Metabolites in tomato (Solanum lycopersicum) root tips, negative-ion LC-MS

Root tips 0.5 to 1 cm long were cut from washed roots of untreated control tomato plants on day 5. The plants were controls in a study of whether acetoin and 2,3-butanediol from engineered Bacillus subtilis promote growth and salt tolerance. Extracts in methanol-water were profiled by untargeted UHPLC-MS, with annotation by database matching.

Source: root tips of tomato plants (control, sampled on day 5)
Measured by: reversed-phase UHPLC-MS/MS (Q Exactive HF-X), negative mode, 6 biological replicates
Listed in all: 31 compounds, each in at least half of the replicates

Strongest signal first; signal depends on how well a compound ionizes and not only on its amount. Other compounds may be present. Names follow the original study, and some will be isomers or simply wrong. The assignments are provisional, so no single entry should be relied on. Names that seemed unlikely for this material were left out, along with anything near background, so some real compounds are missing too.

rank,name,found_in
1,"9,10,13-TriHOME",6/6
2,Malic acid,6/6
3,9-OxoODE,6/6
4,Citric acid,6/6
5,Isocitric acid,6/6
6,Pseudouridine,6/6
7,16-Hydroxyhexadecanoic acid,6/6
8,beta1-Tomatidine,6/6
9,Phenylalanine,6/6
10,4-Hydroxybenzoyl glucose,6/6
11,LPE 16:0,6/6
12,2-Oxoglutaric acid,6/6
13,Glutamine,6/6
14,Rhamnose,6/6
15,Glutamic acid,6/6
16,Dehydrotomatine,6/6
17,Glutathione disulfide,5/6
18,2-Isopropylmalic acid,6/6
19,Cytidine,6/6
20,Nicotinic acid,6/6
21,N2-Acetylornithine,6/6
22,1-Caffeoyl-beta-D-glucose,6/6
23,Ketoleucine,6/6
24,myo-Inositol,6/6
25,Abscisic acid,6/6
26,Syringic acid,6/6
27,N-Acetylglutamic acid,6/6
28,Indole-3-acetic acid,6/6
29,Naringenin,6/6
30,5-p-Coumaroylquinic acid,3/6
31,N-trans-Feruloyloctopamine,3/6

The linoleic acid oxidation product 9,10,13-TriHOME gives the strongest signal, followed by TCA-cycle acids. Steroidal glycoalkaloid relatives (beta1-tomatidine, dehydrotomatine) are among the detected compounds. So is 16-hydroxyhexadecanoic acid, a common monomer of root suberin and cutin polyesters.